# Methylpyrogallol sulfate

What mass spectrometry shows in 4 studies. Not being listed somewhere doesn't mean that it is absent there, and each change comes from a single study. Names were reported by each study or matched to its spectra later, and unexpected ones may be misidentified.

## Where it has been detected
- blood plasma (Homo sapiens)  2 studies
- urine (Homo sapiens)  1 study
- blood serum (Homo sapiens)  1 study